## Trp-Val

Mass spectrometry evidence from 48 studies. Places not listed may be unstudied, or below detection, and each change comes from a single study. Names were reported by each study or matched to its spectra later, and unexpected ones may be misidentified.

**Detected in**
* feces (Mus musculus)	8 studies
* feces (Homo sapiens)	6 studies
* liver (Mus musculus)	4 studies
* colon contents (Mus musculus)	3 studies
* saliva (Homo sapiens)	2 studies
* cultured cells (Alexandrium pacificum)	1 study
* fruiting body (Auricularia heimuer)	1 study
* feces (Bos taurus)	1 study
* intestine (Ctenopharyngodon idella)	1 study
* cultured cells (Escherichia coli)	1 study
* cecal contents (Gallus gallus)	1 study
* jejunal contents (Gallus gallus)	1 study
* vagina (Homo sapiens)	1 study
* urine (Homo sapiens)	1 study
* colorectum (Homo sapiens)	1 study
* intestinal contents (Micropterus salmoides)	1 study
* cecal content (Mus musculus)	1 study
* gut contents (Mus musculus)	1 study
* blood serum (Mus musculus)	1 study
* cultured cells (Nostoc sp.)	1 study
* rumen fluid (Ovis aries)	1 study
* colon (Rattus norvegicus)	1 study
* feces (Rattus norvegicus)	1 study
* intestinal contents (Siniperca chuatsi)	1 study
* stinky tofu brine (microbial community with Glycine max)	1 study

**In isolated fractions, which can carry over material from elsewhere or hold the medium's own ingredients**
* cultured cells, culture medium (Enterococcus faecium)	1 study
* cultured cells, culture medium (Lacticaseibacillus rhamnosus)	1 study
* leaf surface, surface exudates (Lactuca sativa with Escherichia coli)	1 study
* cultured cells, culture medium (Limosilactobacillus fermentum)	1 study
* cultured cells, culture medium (Rhizopus microsporus)	1 study
* cultured cells, culture medium (Saccharomyces cerevisiae)	1 study
* cultured cells, culture medium (Streptomyces sp. HU2014)	1 study

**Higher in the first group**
* caecal contents of juvenile BALB/c mice | LPS+OVA airway inflammation vs PBS control, females | 1.8x (n=5)
* conditioned MRS medium of Lacticaseibacillus rhamnosus M2b cultures | uric acid (6400 µmol/L, 48 h) vs MRS medium alone | 2.4x (n=6)
* feces of adults | functional constipation vs healthy | 1.7x (n=21)
* Changsha stinky tofu fermentation brine | 45 days vs 0 days of fermentation | 9x (n=6)
* Changsha stinky tofu fermentation brine | 60 days vs 0 days of fermentation | 5.1x (n=6)